**Metabolites in pooled fetal serum from wild-type C57BL/6J mothers at gestation day 17.5 [1-194 of 778]**

On gestation day 17.5, serum from all fetuses in a litter was pooled into a single sample and profiled by untargeted liquid chromatography–mass spectrometry on a commercial platform. The mothers were wild-type and the sires were myostatin-heterozygous, so each pool mixes fetuses of both sexes and of both wild-type and heterozygous genotypes. The placenta controls which maternal nutrients reach this circulation.

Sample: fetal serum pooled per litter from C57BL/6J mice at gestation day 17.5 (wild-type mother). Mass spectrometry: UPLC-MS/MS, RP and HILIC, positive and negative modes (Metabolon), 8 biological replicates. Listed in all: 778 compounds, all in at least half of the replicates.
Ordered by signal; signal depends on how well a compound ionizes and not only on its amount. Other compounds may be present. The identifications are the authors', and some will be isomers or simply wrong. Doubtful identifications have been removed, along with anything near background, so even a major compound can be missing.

• Creatine
• Betaine
• Lactic acid
• Lysine
• Glutamine
• Proline
• Glutamic acid
• Threonine
• Choline
• Leucine
• Phenylalanine
• Palmitic acid
• Alanine
• Malic acid
• CAR 2:0
• Isoleucine
• Pantothenic acid
• Tryptophan
• Hypoxanthine
• Carnitine
• Ornithine
• Stearic acid
• trans-4-Hydroxyproline
• Arginine
• PC 16:0_18:1
• 5-Aminovaleric acid betaine
• Succinic acid
• Pipecolic acid
• Tyrosine
• PC 16:0_18:2
• Creatinine
• PC 18:0_18:2 (tentative)
• PC 16:0_22:6
• Oleic acid or Vaccenic acid
• Taurine
• N6,N6,N6-Trimethyllysine
• Spermidine
• N6-Methyllysine
• PC 18:0_18:1
• Asparagine
• Urea
• Docosahexaenoic acid
• Phosphate
• Cholesterol
• Glycerophosphocholine
• PC 16:0_20:4
• ADMA or SDMA
• Serine
• SM 34:1;O2
• PC 18:0_20:4
• Homoarginine
• Erythronic acid (tentative)
• Threonic acid
• SM 18:1;O2/24:1 or SM 18:2;O2/24:0 (tentative)
• PC 18:0_22:6
• LPC 16:0
• 1-Methyl-4-imidazoleacetic acid
• Aspartic acid
• Citrulline
• Pro-Hyp
• Linoleic acid
• SM 18:1;O2/22:0 (tentative)
• N6,N6-Dimethyllysine
• CAR 4:0
• Citric acid
• PC 16:0_16:0
• Deoxycarnitine
• 2-Aminobutyric acid
• Stachydrine
• Nicotinamide
• Trigonelline
• Heme
• Uridine
• 3-Ureidopropionic acid
• Sulfate (tentative)
• Phosphocholine
• Glycine
• Arachidonic acid
• myo-Inositol
• LPC 18:0
• Uracil
• Kynurenine
• Cytidine
• PC 16:0_16:1 (tentative)
• Glyceric acid
• SM 18:1;O2/24:0
• Histamine
• CAR 3:0
• SM 42:3;O2 (tentative)
• Xanthine
• Dimethylglycine
• PC 16:0_18:0
• N-Acetylserine
• 3-Hydroxy-3-methylglutaric acid
• PC 16:0_20:3 (tentative)
• Gulonic acid (tentative)
• LPC 20:4 (tentative)
• Cysteine-glutathione disulfide
• 4-Pyridoxic acid
• Homostachydrine (tentative)
• LPC 18:1
• 2-Oxoglutaric acid
• Indolelactic acid
• Glycerol 3-phosphate
• Methionine sulfoxide
• Palmitoleic acid
• Galactonic acid
• Glucose
• Allantoin
• Orotic acid
• N-Acetylaspartic acid
• Inosine
• CAR 4:0;OH
• LPC 18:2
• 4-Guanidinobutanoic acid
• 1-Methylhistamine
• SM 18:2;O2/16:0 or SM 18:1;O2/16:1 (tentative)
• Ergothioneine
• Trimethylamine N-oxide
• 1-Ribosylimidazoleacetic acid (tentative)
• Methionine
• 12-HETE
• 2,3-Dihydroxybutyric acid
• Pyroglutamic acid
• 2-Oxoglutaramic acid (tentative)
• Fumaric acid
• N,N-Dimethylalanine
• HexCer 18:1;O2/16:0
• 3-Hydroxybutyric acid
• Phenol sulfate
• Ascorbic acid 3-sulfate (tentative)
• CAR 16:0
• Myristic acid
• Valine
• 5'-Methylthioadenosine
• Leu-Hyp (tentative)
• SM 18:1;O2/22:1 or SM 18:2;O2/22:0 or SM 16:1;O2/24:1 (tentative)
• Pyridoxal
• Pseudouridine
• CAR 18:1
• 4-Hydroxyphenyllactic acid
• PC 16:0_18:3 (tentative)
• 1,5-Anhydroglucitol
• SM 18:0;O2/16:0 (tentative)
• Hippuric acid
• PI 18:0_20:4
• Imidazoleacetic acid
• Glutathione disulfide
• Ribonic acid
• Indoxyl sulfate
• PE 16:0_22:6 (tentative)
• N-Acetylalanine
• 4-Ethylphenyl sulfate
• PC 16:1_18:2 (tentative)
• SM 18:1;O2/18:0
• PC 14:0_16:0
• Maltose
• Cer 18:1;O2/16:0
• gamma-Glu-Glu
• 5-Hydroxylysine
• Aconitic acid
• Fructoselysine
• N-Acetylthreonine
• FA 22:5
• alpha-Tocopherol
• SM 38:1;O2 (tentative)
• Putrescine
• Formiminoglutamic acid
• Uric acid
• PE 18:0_20:4
• 1-Methylnicotinamide
• PC 18:1_22:6 (tentative)
• 2'-O-Methylcytidine
• PC 18:1_18:2 (tentative)
• Urocanic acid
• 3-Hydroxyisobutyric acid
• gamma-Glu-Lys
• 2-Hydroxybutyric acid or 2-Hydroxyisobutyric acid
• LPC 16:1 (tentative)
• Bilirubin
• Pyruvic acid
• gamma-Glu-Gln
• 4-(Methylamino)butanoic acid
• gamma-Glu-Thr
• Glucuronic acid
• Imidazolepropionic acid
• Sphingosine
• CAR 18:0
• Mannose
• CAR 5:0
• Sarcosine
• Galactosylhydroxylysine
• Dihydrouridine
• 2-Hydroxyadipic acid

Creatine ranks first, followed by betaine, lactic acid and free amino acids such as lysine, glutamine and proline. Palmitic acid, the leading fatty acid, sits well below these. Spermidine is among the higher-ranked compounds, consistent with the polyamine demand of rapidly growing fetal tissues.